# Polar metabolites in Escherichia coli clinical isolate MS14384 incubated in RPMI 1640

Escherichia coli isolate MS14384, one of several clinical isolates from bloodstream infections, was precultured overnight in LB broth and then moved into RPMI 1640 defined medium at 37 °C. The bacteria were quenched in ice-cold PBS, washed, and lysed by freeze–thaw in cold methanol–water. The extracts were analysed by negative-mode HILIC LC–MS, with identities confirmed against authentic standards.

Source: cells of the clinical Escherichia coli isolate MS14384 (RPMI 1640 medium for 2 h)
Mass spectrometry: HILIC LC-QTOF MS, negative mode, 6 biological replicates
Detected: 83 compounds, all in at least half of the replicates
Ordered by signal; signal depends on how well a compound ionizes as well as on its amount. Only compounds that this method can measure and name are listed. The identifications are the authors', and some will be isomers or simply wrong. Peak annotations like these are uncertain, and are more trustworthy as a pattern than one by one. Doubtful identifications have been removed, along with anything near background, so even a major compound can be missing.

Succinic acid
Glutamic acid
Malic acid
3-Phosphoglyceric acid
Xanthine
Pantothenic acid
Glutathione disulfide
AMP
Pyroglutamic acid
NADH
GABA
Hypoxanthine
Valine
Isoleucine
Fumaric acid
N-Acetylglutamic acid
UDP-glucose
UMP
Adenine
Adenosine
CMP
UDP
Trehalose
Palmitic acid
Leucine
Phosphoenolpyruvic acid
ADP
Glucose 6-phosphate
UDP-galactose
Glucose
Tyrosine
Aspartic acid
Alanine
Glyceric acid
Acetyl-CoA
Uridine
cAMP
Phenylalanine
2-Oxoglutaric acid
Methionine
Thymine
UDP-N-acetylglucosamine
Coenzyme A
ATP
Orotic acid
Glutathione
Inosine
Glucose 1-phosphate
GMP
Arginine
Proline
Cytidine
Thiamine pyrophosphate
2-Isopropylmalic acid
Fructose
Threonine
Vaccenic acid
Citric acid
Lauric acid
dAMP
FAD
dCMP
Nicotinic acid
Myristic acid
Uracil
NADPH
Tryptophan
Histidine
Ribose
Homoserine
5'-Methylthioadenosine
Guanosine
Guanine
2-Methylcitric acid
Dihydroxyacetone phosphate
Isocitric acid
Glycerol
4-Hydroxyphenylpyruvic acid
3-Methyl-2-oxovaleric acid
beta-Alanine
Glycerol 3-phosphate
S-Adenosylhomocysteine
Deoxycytidine

Succinic and glutamic acids together dominate the signal, followed by malic acid, 3-phosphoglyceric acid and xanthine. Adenine nucleotides, UDP-glucose and other cell-wall sugar-nucleotide precursors are also well represented.